TG 46:1

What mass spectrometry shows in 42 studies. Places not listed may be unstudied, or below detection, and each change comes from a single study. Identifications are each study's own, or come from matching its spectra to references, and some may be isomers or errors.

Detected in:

* blood plasma (Homo sapiens); 7 studies
* blood serum (Homo sapiens); 4 studies
* heart (Mus musculus); 2 studies
* liver (Mus musculus); 2 studies
* young adult (Caenorhabditis elegans); 1 study
* cultured cells (Chaetoceros tenuissimus); 1 study
* seed (Chenopodium album); 1 study
* seed (Chenopodium formosanum); 1 study
* seed (Chenopodium quinoa); 1 study
* cultured cells (Emiliania huxleyi); 1 study
* blood plasma (Gadus morhua); 1 study
* Huh7 cells (Homo sapiens); 1 study
* skeletal muscle (Homo sapiens); 1 study
* heart left ventricle (Homo sapiens); 1 study
* breast cancer cell lines (Homo sapiens); 1 study
* neuroblastoma PDX-derived organoid cells (Homo sapiens); 1 study
* urine (Homo sapiens); 1 study
* breast milk (Homo sapiens); 1 study
* THP-1 macrophages (Homo sapiens); 1 study
* esophageal squamous cell carcinoma cells (Homo sapiens); 1 study
* OVCAR-8 cells (Homo sapiens); 1 study
* monocyte-derived macrophages (Homo sapiens with Mycobacterium tuberculosis); 1 study
* embryonic fibroblasts (Mus musculus); 1 study
* gastrocnemius muscle (Mus musculus); 1 study
* C2C12 cells (Mus musculus); 1 study
* brown adipose tissue (Mus musculus); 1 study
* alveolar macrophages (Mus musculus); 1 study
* ovary (Mytilus edulis); 1 study
* testis (Mytilus edulis); 1 study
* left ventricle (Papio anubis); 1 study
* cultured cells (Saccharomyces cerevisiae); 1 study
* berry (Vitis vinifera); 1 study
* ocean water column (microbial community); 1 study

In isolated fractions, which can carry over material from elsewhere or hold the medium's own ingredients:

* adult, cuticle surface (Drosophila melanogaster); 1 study
* liver, microsomes (Gadus morhua); 1 study
* skin surface, fingerprint residue (Homo sapiens); 1 study
* blood plasma, very-low-density lipoproteins (Homo sapiens); 1 study

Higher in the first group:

* fasting blood plasma from people; congenital lipodystrophy vs healthy controls: 3.2x (n=14)
* blood plasma of healthy adult volunteers; 4 h after high-carbohydrate breakfast vs fasted baseline: 20x (n=10)
* blood plasma of healthy adult volunteers; 9 h into high-carbohydrate meal feeding vs fasted baseline: 12x (n=9)

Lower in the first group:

* SV40 large T-immortalized mouse embryonic fibroblasts; A769662 (8 h) vs DMSO: 2.2x (n=3)
* SV40 large T-immortalized mouse embryonic fibroblasts; A769662 plus erastin vs erastin alone (8 h): 1.9x (n=3)
* SV40 large T-immortalized mouse embryonic fibroblasts; TOFA (8 h) vs DMSO: 4.5x (n=3)
* SV40 large T-immortalized mouse embryonic fibroblasts; TOFA plus erastin vs erastin alone (8 h): 6.8x (n=3)

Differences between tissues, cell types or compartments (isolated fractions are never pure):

* Mytilus edulis; ovary vs testis: 5.8x higher (n=43)